Octopamine

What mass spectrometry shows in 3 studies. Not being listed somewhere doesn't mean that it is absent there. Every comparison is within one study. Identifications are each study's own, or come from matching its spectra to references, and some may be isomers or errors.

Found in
* salivary gland (Aedes aegypti): 1 study
* hemolymph (Bombus terrestris): 1 study
* pupa (Telenomus remus): 1 study
* hindgut (microbial community with Bombus terrestris): 1 study

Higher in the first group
* 2 °C vs 26 °C for 4 h, in pupae of the egg parasitoid Telenomus remus dissected from Spodoptera frugiperda host eggs: 1.6-fold (n=6)